Title: Dehydrolithocholic acid

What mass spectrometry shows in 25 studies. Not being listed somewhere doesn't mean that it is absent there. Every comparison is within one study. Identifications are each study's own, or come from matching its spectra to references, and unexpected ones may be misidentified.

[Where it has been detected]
  feces (Homo sapiens)  11 studies
  feces (Mus musculus)  9 studies
  cecal contents (Mus musculus)  3 studies
  cecal content (Rattus norvegicus)  2 studies
  feces (Felis catus)  1 study
  feces (Mus musculus with Rhizopus microsporus)  1 study
  liver (Mus musculus)  1 study
  feces (Rattus norvegicus)  1 study

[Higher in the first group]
  prior calorie restriction vs prior chow diet, both followed by 4 weeks of high-fat diet [cecal contents of male C57BL/6J mice]: 8.2× (n=8)
  prior high-fat diet vs prior chow diet, both followed by 4 weeks of high-fat diet [cecal contents of male C57BL/6J mice]: 5.6× (n=6)

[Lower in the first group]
  antibiotic treatment vs untreated [feces of female C57BL/6J mice]: quantified only in control (n=8)